Small molecules in the hydroponic solution of alfalfa (Medicago sativa) roots, negative ion mode

Alfalfa seedlings were grown for about 20 days and then moved into hydroponic solution. In the study, part of the plants was exposed to a simulated aliphatic hydrocarbon pollutant, a 1:1:1 mixture of dodecane, cetane and tetracosane at 1%. The solution around the roots was concentrated and profiled by untargeted liquid chromatography–mass spectrometry to survey root exudates that might feed hydrocarbon-degrading rhizosphere bacteria. Which samples came from exposed plants is not stated, so this list combines all of them.

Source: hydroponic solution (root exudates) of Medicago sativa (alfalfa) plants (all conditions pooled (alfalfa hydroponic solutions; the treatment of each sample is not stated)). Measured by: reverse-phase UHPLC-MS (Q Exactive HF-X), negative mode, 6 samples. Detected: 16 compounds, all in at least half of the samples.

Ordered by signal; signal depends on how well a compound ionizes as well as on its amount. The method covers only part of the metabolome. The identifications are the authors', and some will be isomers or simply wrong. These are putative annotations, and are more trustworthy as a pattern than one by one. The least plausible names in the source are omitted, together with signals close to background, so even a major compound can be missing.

1. Medicagenic acid 3-O-glucuronide
2. 2-Isopropylmalic acid
3. Quinic acid
4. Azelaic acid
5. Shikimic acid
6. Abscisic acid
7. Inosine
8. 3-Isopropylmalic acid
9. Xanthine
10. Malic acid
11. Aspartic acid
12. Citramalic acid
13. Glutamic acid
14. Threonic acid
15. Glyceric acid
16. Phosphate

The leading identification, medicagenic acid 3-O-glucuronide, is a triterpenoid saponin characteristic of Medicago, which fits an alfalfa root origin. Much of the rest consists of small organic acids, including malic, citramalic and isopropylmalic acids and the shikimate-pathway compounds quinic and shikimic acid. Signal intensities in electrospray depend strongly on how well each compound ionizes, so ranks are only a rough guide to amounts, and the pooled samples may include plants with and without hydrocarbon exposure.